Cholesterol and cardiolipin content of CHO-K1 host cells in suspension culture

A commercial CHO-K1 host line, the standard parental background for many biopharmaceutical producer cells, was grown in suspension with 8 mM glutamine and sampled during exponential growth. Cholesterol and mitochondrial cardiolipins were measured by reversed-phase LC-MS in lipid extracts of washed cells. The assay was run alongside shotgun lipidomics, which could not cover these two classes.

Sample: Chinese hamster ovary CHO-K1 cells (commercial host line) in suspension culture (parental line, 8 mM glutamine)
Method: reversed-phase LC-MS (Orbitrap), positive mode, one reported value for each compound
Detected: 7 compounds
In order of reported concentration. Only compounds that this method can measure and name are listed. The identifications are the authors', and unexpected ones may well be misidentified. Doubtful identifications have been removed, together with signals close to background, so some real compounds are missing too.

Cholesterol; CL 68:4; CL 70:4; CL 66:4; CL 68:3; CL 72:4; CL 66:3.

Only cholesterol and cardiolipin were targeted, so the list does not represent the full lipid composition. Cardiolipins with 68 and 70 total carbons and four double bonds lead that class, and two lower-abundance species with 66 carbons were also detected.